TG 45:0

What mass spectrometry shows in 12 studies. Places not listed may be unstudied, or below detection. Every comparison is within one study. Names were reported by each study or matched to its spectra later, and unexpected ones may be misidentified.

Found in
• blood plasma (Homo sapiens); 3 studies
• peripheral blood mononuclear cells (Homo sapiens); 1 study
• breast milk (Homo sapiens); 1 study
• esophageal squamous cell carcinoma cells (Homo sapiens); 1 study
• OVCAR-8 cells (Homo sapiens); 1 study
• blood serum (Homo sapiens); 1 study
• monocyte-derived macrophages (Homo sapiens with Mycobacterium tuberculosis); 1 study
• liver (Mus musculus); 1 study
• ovary (Mytilus edulis); 1 study
• testis (Mytilus edulis); 1 study

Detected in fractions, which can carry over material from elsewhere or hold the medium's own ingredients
• skin surface, fingerprint residue (Homo sapiens); 1 study